Title: Androstenediol disulfate

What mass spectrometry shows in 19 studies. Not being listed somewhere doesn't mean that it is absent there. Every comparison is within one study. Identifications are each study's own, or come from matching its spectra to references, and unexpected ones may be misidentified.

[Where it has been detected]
  blood plasma (Homo sapiens)	9 studies
  blood serum (Homo sapiens)	6 studies
  urine (Homo sapiens)	2 studies
  feces (Homo sapiens)	2 studies
  colostrum (Homo sapiens)	1 study
  skin (Homo sapiens)	1 study
  meconium (Homo sapiens)	1 study
  pancreas (Homo sapiens)	1 study